Title: Polar metabolites in cultured porcine immature Sertoli cells (negative-ion LC-MS)

Sertoli cells line the seminiferous tubules of the testis and nourish developing germ cells; before puberty they are still immature and proliferating. Here, untreated immature Sertoli cells from pigs were grown in culture, and equal numbers of cells were extracted with cold acetonitrile, methanol and water. The extracts were profiled by reverse-phase liquid chromatography–mass spectrometry in negative-ion mode. These cells served as the untreated controls in a study of melatonin's effects.

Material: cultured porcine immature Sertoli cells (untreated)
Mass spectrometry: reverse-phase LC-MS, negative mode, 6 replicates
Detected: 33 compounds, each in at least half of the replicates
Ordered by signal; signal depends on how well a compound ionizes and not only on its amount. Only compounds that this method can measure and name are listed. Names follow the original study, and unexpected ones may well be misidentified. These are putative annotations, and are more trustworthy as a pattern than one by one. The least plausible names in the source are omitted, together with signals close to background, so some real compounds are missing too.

Glutamic acid
2-Aminoadipic acid
Aspartic acid
Phenylalanine
Pyrophosphate
Isoleucine
NAD+
UDP-glucuronic acid
Tryptophan
Hypoxanthine
myo-Inositol
Cysteine
IMP
UDP
Succinic acid
Glutamine
Fumaric acid
Citric acid
Creatine
Glycerol 2-phosphate
2-Phosphoglyceric acid or 3-Phosphoglyceric acid
2-Oxobutanoic acid
Palmitic acid
N-Acetylneuraminic acid
Uracil
Nicotinic acid
ATP
Xanthosine 5'-monophosphate
Adenine
CDP
Uridine
Dephospho-CoA
Pantothenic acid

Acidic amino acids lead the list, with glutamic acid, 2-aminoadipic acid and aspartic acid at the top. Phenylalanine, pyrophosphate and isoleucine come next, followed by nucleotides and nucleotide-linked compounds such as NAD+, UDP-glucuronic acid, IMP and UDP. TCA cycle intermediates (succinic, fumaric and citric acid) are detected at lower intensities. Compounds ionize with very different efficiencies, so intensities rank signal rather than amount across different metabolites.